Metabolites detected in Staphylococcus aureus ATCC 29213 cell pellets by negative-mode LC-MS

Cultures of the reference strain Staphylococcus aureus ATCC 29213 were left untreated or exposed for 2 h to florfenicol or to F8, a synthetic florfenicol-derived antibacterial. Each exposure was at four times its minimum inhibitory concentration. The washed cell pellets were extracted in methanol–water and analysed by reverse-phase UHPLC-MS/MS in negative ion mode. The list combines the names reported across all three conditions and carries no amounts.

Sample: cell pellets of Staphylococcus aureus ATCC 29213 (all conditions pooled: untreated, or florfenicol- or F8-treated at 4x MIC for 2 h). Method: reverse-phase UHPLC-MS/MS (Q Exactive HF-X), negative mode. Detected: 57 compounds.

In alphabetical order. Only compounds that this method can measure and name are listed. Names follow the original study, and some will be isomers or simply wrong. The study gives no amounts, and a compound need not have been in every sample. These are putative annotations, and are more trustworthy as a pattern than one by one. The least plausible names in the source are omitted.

* 3-Phosphoglyceric acid
* Acetyl-CoA
* Aconitic acid
* Adenine
* Adenylosuccinic acid
* Ala-Ala
* Ala-Ile
* AMP
* Asn-Val
* Asp-Met
* Asp-Phe
* Aspartic acid
* ATP
* Biotin
* Citric acid
* CMP
* Coenzyme A
* Coproporphyrin III
* dAMP
* Deoxyguanosine
* Deoxyinosine
* Deoxyuridine
* Dephospho-CoA
* dTDP
* dTMP
* dUMP
* FAD
* GDP
* Glutamic acid
* GMP
* Guanosine
* Histidine
* Ile-Pro
* IMP
* Inosine
* Lactic acid
* Leu-Phe
* Malic acid
* Methionine
* N-Acetylglutamic acid
* N-Formylmethionine
* N2-Acetylornithine
* NAD+
* NADH
* Phenylalanine
* Pro-Phe
* Pyridoxal 5'-phosphate
* Pyrophosphate
* Riboflavin
* Tryptophan
* Tyrosine
* UDP-N-acetylmuramic acid
* UMP
* Uridine
* Val-Leu
* Val-Phe
* Xanthosine

Most of the names are central cellular metabolites: nucleotides and deoxynucleotides, cofactors such as NAD+, NADH, FAD, coenzyme A and acetyl-CoA, and TCA-cycle acids such as citrate, aconitate and malate. Coproporphyrin III fits the coproporphyrin-dependent haem synthesis route used by S. aureus. UDP-N-acetylmuramic acid is an early precursor of cell-wall peptidoglycan.